## Metabolites in tomato (Solanum lycopersicum) leaves, positive-ion LC-MS

Leaves from untreated control tomato plants were sampled on day 5, near the top third lateral branch. They belong to an experiment testing acetoin and 2,3-butanediol from engineered Bacillus subtilis as growth promoters. Metabolites were extracted in methanol-water and profiled by untargeted UHPLC-MS in positive ion mode.

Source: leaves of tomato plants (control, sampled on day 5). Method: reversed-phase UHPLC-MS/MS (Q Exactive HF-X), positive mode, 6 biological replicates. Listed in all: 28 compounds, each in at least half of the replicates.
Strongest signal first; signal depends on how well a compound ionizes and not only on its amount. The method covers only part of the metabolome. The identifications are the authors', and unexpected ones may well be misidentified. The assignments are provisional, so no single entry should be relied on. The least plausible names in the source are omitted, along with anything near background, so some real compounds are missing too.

| Rank | Metabolite |
| --- | --- |
| 1 | Tomatine |
| 2 | Adenosine |
| 3 | Proline |
| 4 | 9,12,13-TriHOME |
| 5 | LPC 16:0 |
| 6 | Adenine |
| 7 | Pyroglutamic acid |
| 8 | Guanine |
| 9 | Uracil |
| 10 | Guanosine |
| 11 | Cytosine |
| 12 | Riboflavin |
| 13 | Rutin |
| 14 | Pantothenic acid |
| 15 | Abscisic acid |
| 16 | LPC 18:0 |
| 17 | Glutamic acid |
| 18 | Lysine |
| 19 | MG 16:0 |
| 20 | 5'-Methylthioadenosine |
| 21 | Aspartic acid |
| 22 | Methionine |
| 23 | Phytosphingosine |
| 24 | Jasmonoylisoleucine |
| 25 | Indole-3-carboxaldehyde |
| 26 | Xanthine |
| 27 | Carnitine |
| 28 | Homogentisic acid |

The steroidal glycoalkaloid tomatine, a defence compound typical of tomato, gives the largest signal. Nucleosides and nucleobases (adenosine, adenine, guanine, uracil) and proline follow it. Rutin and the jasmonate conjugate jasmonoylisoleucine were also detected.